Plasma lipids in rheumatoid arthritis patients not responding to treatment compared with healthy adults (negative-ion lipidomics)

Fasting plasma was compared between two groups. One was rheumatoid arthritis patients who still had moderate to high disease activity, scored by DAS28, despite at least one disease-modifying antirheumatic drug. The other was healthy adults. Lipids were profiled by untargeted liquid chromatography–mass spectrometry in negative ion mode.

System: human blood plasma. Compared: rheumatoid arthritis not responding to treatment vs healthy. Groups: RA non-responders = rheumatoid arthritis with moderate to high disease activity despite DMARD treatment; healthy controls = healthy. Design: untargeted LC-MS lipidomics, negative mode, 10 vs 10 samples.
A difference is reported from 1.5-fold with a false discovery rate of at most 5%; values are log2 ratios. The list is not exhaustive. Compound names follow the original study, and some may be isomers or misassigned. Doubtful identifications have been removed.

Of 163 compounds compared, none was higher and 7 lower in “RA non-responders” than in “healthy controls”.

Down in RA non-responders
PE O-16:0/18:2: -2.6, 9/10 agree
PE P-16:0/20:5: -1.4, 10/10 agree
Cer 18:1;O2/25:0: -0.9, 10/10 agree
PC P-18:0/22:6: -0.9, 9/10 agree
PE P-18:0/22:6: -0.9, 10/10 agree
PE P-18:1/22:6: -0.8, 10/10 agree
PC P-16:0/22:6: -0.7, 10/10 agree

Almost all of the lower species are ether-linked or plasmalogen PE and PC, mostly carrying docosahexaenoic or eicosapentaenoic acid, and a very-long-chain ceramide is also lower. Plasmalogens are antioxidant membrane lipids that can be depleted under oxidative stress. Groups were not reported to be matched for diet or other medications, and omega-3 intake influences these species.